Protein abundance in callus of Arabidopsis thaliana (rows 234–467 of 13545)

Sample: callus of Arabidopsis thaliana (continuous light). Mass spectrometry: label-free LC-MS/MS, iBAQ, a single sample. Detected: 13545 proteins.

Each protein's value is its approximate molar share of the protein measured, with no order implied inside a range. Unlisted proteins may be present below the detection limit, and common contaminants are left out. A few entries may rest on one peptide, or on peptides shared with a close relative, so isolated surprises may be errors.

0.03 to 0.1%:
symbol	name
AAC2	ADP,ATP carrier protein 2, mitochondrial
ACCT2	Acetyl-CoA acetyltransferase 2
ACO1	Aconitate hydratase 1
ADH2	Alcohol dehydrogenase class-3
AHA1	ATPase 1, plasma membrane-type
AHB1	Anaerobic nitrite reductase AHB1
ALATS	Alanine--tRNA ligase
ALDH12A1	Delta-1-pyrroline-5-carboxylate dehydrogenase 12A1, mitochondrial
ALDH2B4	Aldehyde dehydrogenase family 2 member B4, mitochondrial
ANN1	Annexin D1
APA1	Aspartic proteinase A1
APF2	Aspartyl protease family protein 2
APG	GDSL esterase/lipase APG
ASP1	Aspartate aminotransferase, mitochondrial
ASP3	Aspartate aminotransferase 3, chloroplastic
At1g04170	protein-synthesizing GTPase
At1g09640	Probable elongation factor 1-gamma 1
At1g15320	Seed dormancy control protein
At1g24360	3-oxoacyl-[acyl-carrier-protein] reductase, chloroplastic
At1g53070	Lectin-like protein At1g53070
At1g54690	Probable histone H2AXb
At1g78830	EP1-like glycoprotein 2
At2g21160	Translocon-associated protein subunit alpha
At2g21620	(thale cress) hypothetical protein
At2g21870	Probable ATP synthase 24 kDa subunit, mitochondrial
At2g30620	Histone H1.2
At2g35605	(thale cress) hypothetical protein
At2g36580	Pyruvate kinase
At2g44790	Uclacyanin-2
At3g03270	(thale cress) hypothetical protein
At3g03920	Putative H/ACA ribonucleoprotein complex subunit 1-like protein 1
At3g07230	Wound-induced basic protein
At3g12390	Nascent polypeptide-associated complex subunit alpha-like protein 1
At3g24170	Glutathione reductase, cytosolic
At3g47520	Malate dehydrogenase, chloroplastic
At3g52300	ATP synthase subunit d, mitochondrial
AT3G53990	
At3g55410	2-oxoglutarate dehydrogenase, E1 subunit-like protein
At4g02580	NADH dehydrogenase [ubiquinone] flavoprotein 2, mitochondrial
At4g10480	Nascent polypeptide-associated complex subunit alpha-like protein 4
AT4G16450	
At4g17260	L-lactate dehydrogenase
At4g21580	Enoyl reductase (ER) domain-containing protein
At4g24830	Argininosuccinate synthase, chloroplastic
At4g28440	Uncharacterized protein At4g28440
At4g30220	Probable small nuclear ribonucleoprotein F
At5g02050	At5g02050
At5g08300	Succinate--CoA ligase [ADP-forming] subunit alpha-1, mitochondrial
At5g08530	NADH dehydrogenase [ubiquinone] flavoprotein 1, mitochondrial
AT5G13420	
At5g13450	ATP synthase subunit O, mitochondrial
At5g13850	Nascent polypeptide-associated complex subunit alpha-like protein 3
AT5G14030	
At5g19110	Eukaryotic aspartyl protease family protein
At5g21105	L-ascorbate oxidase
At5g44380	Berberine bridge enzyme-like 24
At5g47030	ATP synthase subunit delta', mitochondrial
At5g52840	Probable NADH dehydrogenase [ubiquinone] 1 alpha subcomplex subunit 5, mitochondrial
At5g55070	Dihydrolipoyllysine-residue succinyltransferase component of 2-oxoglutarate dehydrogenase complex 1, mitochondrial
AT5G62350	
ATJ3	Chaperone protein dnaJ 3
ATOZI1	
ATPC	ATP synthase subunit gamma, mitochondrial
AVP1	Pyrophosphate-energized vacuolar membrane proton pump 1
BDX	Protein BIIDXI
BXL7	Probable beta-D-xylosidase 7
C/VIF1	Cell wall / vacuolar inhibitor of fructosidase 1
CAC2	Biotin carboxylase, chloroplastic
CAD1	Probable cinnamyl alcohol dehydrogenase 1
CAT2	Catalase-2
CAT3	Catalase-3
CBF5	H/ACA ribonucleoprotein complex subunit 4
CBR2	NADH-cytochrome b5 reductase-like protein
CCOAOMT1	Caffeoyl-CoA O-methyltransferase 1
CCT2	T-complex protein 1 subunit beta
CCT3	T-complex protein 1 subunit gamma
CCT4	T-complex protein 1 subunit delta
CCT6B	T-complex protein 1 subunit zeta 2
CCT7	T-complex protein 1 subunit eta
CCT8	T-complex protein 1 subunit theta
CHC2	Clathrin heavy chain 2
CLPC1	Chaperone protein ClpC1, chloroplastic
CRT2	Calreticulin-2
CSE	Caffeoylshikimate esterase
CWINV6	Beta-fructofuranosidase, insoluble isoenzyme CWINV6
CYP20-1	Peptidyl-prolyl cis-trans isomerase CYP20-1
CYP73A5	Trans-cinnamate 4-monooxygenase
CYS6	Cysteine proteinase inhibitor 6
CYSC1	Bifunctional L-3-cyanoalanine synthase/cysteine synthase C1, mitochondrial
CYTB5-E	Cytochrome b5 isoform E
CYTC-1	Cytochrome c-1
DAP	LL-diaminopimelate aminotransferase, chloroplastic
DTC	Mitochondrial dicarboxylate/tricarboxylate transporter DTC
E1 ALPHA	Pyruvate dehydrogenase E1 component subunit alpha-1, mitochondrial
EIF4A3	Eukaryotic initiation factor 4A-III homolog
ENO1	Enolase 1, chloroplastic
ENODL15	Early nodulin-like protein 15
ENODL2	Early nodulin-like protein 2
EXL4	Protein EXORDIUM-like 4
EXPA1	Expansin-A1
FBA6	Fructose-bisphosphate aldolase 6, cytosolic
FD3	Ferredoxin-3, chloroplastic
FER1	Ferritin-1, chloroplastic
FKBP12	Peptidyl-prolyl cis-trans isomerase FKBP12
FLA8	Fasciclin-like arabinogalactan protein 8
GAMMACAL1	Gamma carbonic anhydrase-like 1, mitochondrial
GAPCP1	Glyceraldehyde-3-phosphate dehydrogenase GAPCP1, chloroplastic
GDI1	Guanosine nucleotide diphosphate dissociation inhibitor 1
GLP4	Germin-like protein subfamily 2 member 1
GRF10	14-3-3-like protein GF14 epsilon
GRF4	14-3-3-like protein GF14 phi
GRXC2	Glutaredoxin-C2
HDT3	Histone deacetylase HDT3
HSP70-14	Heat shock 70 kDa protein 14
HSP70-3	Heat shock 70 kDa protein 3
HSP70-9	Heat shock 70 kDa protein 9, mitochondrial
HSP90-7	Endoplasmin homolog
IAR4	Pyruvate dehydrogenase E1 component subunit alpha-2, mitochondrial
IDH5	Isocitrate dehydrogenase [NAD] catalytic subunit 5, mitochondrial
IIL1	3-isopropylmalate dehydratase large subunit, chloroplastic
JAL13	Jacalin-related lectin 13
JAL22	Jacalin-related lectin 22
JAL35	Jacalin-related lectin 35
KAS1	3-oxoacyl-[acyl-carrier-protein] synthase I, chloroplastic
KTI4	Kunitz trypsin inhibitor 4
LOX1	Linoleate 9S-lipoxygenase 1
LRX4	Leucine-rich repeat extensin-like protein 4
LTPG1	Non-specific lipid transfer protein GPI-anchored 1
LTPG31	Non-specific lipid transfer protein GPI-anchored 31
LYSA2	Diaminopimelate decarboxylase 2, chloroplastic
MDAR5	Monodehydroascorbate reductase, chloroplastic/mitochondrial
MPA1	Puromycin-sensitive aminopeptidase
NDPK3	Nucleoside diphosphate kinase III, chloroplastic/mitochondrial
NIFS1	Cysteine desulfurase, mitochondrial
NSP4	Thiohydroximate-O-sulfate sulfur/sulfate-lyase (nitrile-forming) NSP4
NTR2	Thioredoxin reductase 2
OASA1	Cysteine synthase 1
OMT1	Flavone 3'-O-methyltransferase 1
PAA2	Proteasome subunit alpha type-6-B
PAC1	Proteasome subunit alpha type-4-A
PAD1	Proteasome subunit alpha type-7-A
PAE1	Proteasome subunit alpha type-5-A
PAE11	Pectin acetylesterase 11
PAF1	Proteasome subunit alpha type-1-A
PAG1	Proteasome subunit alpha type-3
PBD2	Proteasome subunit beta type-2-B
PBE1	Proteasome subunit beta type-5-A
PBF1	Proteasome subunit beta type-1
PBG1	Proteasome subunit beta type-4
PCAP1	Plasma membrane-associated cation-binding protein 1
PCK1	Phosphoenolpyruvate carboxykinase (ATP) 1
PDF2.2	Defensin-like protein 2
PDIL1-1	Protein disulfide isomerase-like 1-1
PDIL1-4	Protein disulfide isomerase-like 1-4
PDIL2-1	Protein disulfide-isomerase like 2-1
PER12	Peroxidase 12
PER17	Peroxidase 17
PGD2	6-phosphogluconate dehydrogenase, decarboxylating 2
PGD3	6-phosphogluconate dehydrogenase, decarboxylating 3, chloroplastic
PGIP1	Polygalacturonase inhibitor 1
PGK1	Phosphoglycerate kinase 1, chloroplastic
PGM2	Probable 2,3-bisphosphoglycerate-independent phosphoglycerate mutase 2
PHB3	Prohibitin-3, mitochondrial
PIP1-2	Aquaporin PIP1-2
PIP2-7	Aquaporin PIP2-7
POP2	Gamma-aminobutyrate transaminase POP2, mitochondrial
PRF2	Profilin-2
PUMP1	Mitochondrial uncoupling protein 1
RD21A	Cysteine proteinase RD21A
RD21B	Probable cysteine protease RD21B
RGP2	UDP-arabinopyranose mutase 2
RPL10AA	Large ribosomal subunit protein uL1z
RPL13AA	Large ribosomal subunit protein uL13z
RPL13AB	Large ribosomal subunit protein uL13y
RPL19A	Large ribosomal subunit protein eL19x
RPL19C	Large ribosomal subunit protein eL19y
RPL22B	Large ribosomal subunit protein eL22z
RPL28C	Large ribosomal subunit protein eL28y
RPL32B	Large ribosomal subunit protein eL32y
RPL34B	Large ribosomal subunit protein eL34y
RPL34C	Large ribosomal subunit protein eL34x
RPL35A	Large ribosomal subunit protein uL29z
RPL36C	Large ribosomal subunit protein eL36x
RPL37C	Large ribosomal subunit protein eL37x
RPL4A	Large ribosomal subunit protein uL4z
RPL6A	Large ribosomal subunit protein eL6z
RPN11	26S proteasome non-ATPase regulatory subunit 14 homolog
RPP2B	Large ribosomal subunit protein P2y
RPS10C	Small ribosomal subunit protein eS10x
RPS15A	Small ribosomal subunit protein uS19u
RPS19A	Small ribosomal subunit protein eS19z
RPS24A	Small ribosomal subunit protein eS24z
RPS25B	Small ribosomal subunit protein eS25y
RPS27B	Small ribosomal subunit protein eS27y
RPS29A	Small ribosomal subunit protein uS14z/uS14y/uS14x
RPS2B	Small ribosomal subunit protein uS5y/uS5u/uS5v
RPS30A	Small ribosomal subunit protein eS30z/eS30y/eS30x
RPS7A	Small ribosomal subunit protein eS7z
RPT1A	26S proteasome regulatory subunit 7 homolog A
RTNLB1	Reticulon-like protein B1
SDH2-1	Succinate dehydrogenase [ubiquinone] iron-sulfur subunit 1, mitochondrial
SDH5	Succinate dehydrogenase subunit 5, mitochondrial
SDH6	Succinate dehydrogenase subunit 6, mitochondrial
SFGH	S-formylglutathione hydrolase
SHM4	Serine hydroxymethyltransferase 4
SIR	Assimilatory sulfite reductase (ferredoxin), chloroplastic
SMD1B	Small nuclear ribonucleoprotein SmD1b
SPDSYN1	Spermidine synthase 1
SR34	Serine/arginine-rich-splicing factor SR34
SSL12	Protein STRICTOSIDINE SYNTHASE-LIKE 12
STR18	Thiosulfate sulfurtransferase 18
SUMO1	Small ubiquitin-related modifier 1
SUS4	Sucrose synthase 4
THFS	Formate--tetrahydrofolate ligase
TIF3I1	Eukaryotic translation initiation factor 3 subunit I
TIM	Triosephosphate isomerase, chloroplastic
TIP1-2	Aquaporin TIP1-2
TIP1-3	Aquaporin TIP1-3
TKL-1	Transketolase-1, chloroplastic
TRX5	Thioredoxin H5
TS1	Threonine synthase 1, chloroplastic
TUBA3	
TUBB4	Tubulin beta-4 chain
UCR1-1	Cytochrome b-c1 complex subunit Rieske-1, mitochondrial
UCRQ-2	Cytochrome b-c1 complex subunit 8-2, mitochondrial
UGT73B4	UDP-glycosyltransferase 73B4
UXS3	UDP-glucuronic acid decarboxylase 3
VHA-E1	V-type proton ATPase subunit E1
XTH11	Probable xyloglucan endotransglucosylase/hydrolase protein 11
XTH24	Xyloglucan endotransglucosylase/hydrolase protein 24
XTH4	Xyloglucan endotransglucosylase/hydrolase protein 4
XYL1	Alpha-xylosidase 1
YchF1	Obg-like ATPase 1
YMF19	ATP synthase protein YMF19